Metabolites detected in zebra finch stool by HILIC LC-MS in positive ion mode

Stool was collected from adult male zebra finches. Half of the birds were given an oral mixture of the antibiotics ampicillin, vancomycin, neomycin and metronidazole, plus the antifungal amphotericin B, in sucrose solution twice daily for 14 days, and the other half received sucrose only. The treatment was intended to deplete the gut microbiota. This list gathers the compounds annotated across all birds using hydrophilic-interaction chromatography with positive-mode detection.

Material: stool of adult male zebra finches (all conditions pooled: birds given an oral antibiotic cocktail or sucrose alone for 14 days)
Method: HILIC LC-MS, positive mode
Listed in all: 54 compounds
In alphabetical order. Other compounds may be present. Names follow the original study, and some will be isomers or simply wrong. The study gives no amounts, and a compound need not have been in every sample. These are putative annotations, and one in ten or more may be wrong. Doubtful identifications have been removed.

2-Aminoadipic acid
3-Ureidopropionic acid
4-Acetamidobutanoic acid
4-Pyridoxic acid
5'-Methylthioadenosine
5-Hydroxyindoleacetic acid
Adenosine
Ala-Tyr
Allantoin
Anserine
Arginine
Asparagine
Betaine
CAR 12:0
Carnosine
Creatinine
Cystathionine
Cytidine
Deoxyguanosine
Deoxyuridine
FA 18:3
Gly-Leu
Guanidoacetic acid
Guanine
Histidine
Hydroxyphenyllactic acid
Hypotaurine
Indolelactic acid
Inosine
Kynurenine
Lysine
MG 18:2
N-Acetylarginine
N-Acetylglucosamine
N-Acetylglutamic acid
N-Acetylornithine
N-Acetylphenylalanine
N6,N6,N6-Trimethyllysine
Orotic acid
Pantothenic acid
Pipecolic acid
Proline
Riboflavin
Spermidine
Sphingosine
Taurine
Threonine
Thymidine
Uracil
Uric acid
Urocanic acid
Valine
Xanthosine
Xanthurenic acid

Polar nitrogen compounds are prominent, among them amino acids, the histidine dipeptides carnosine and anserine, polyamines such as spermidine, and purine breakdown products including uric acid and allantoin. Uric acid is the main nitrogenous waste of birds, and bird droppings carry urinary urates along with feces, so these compounds need not come from the gut contents alone.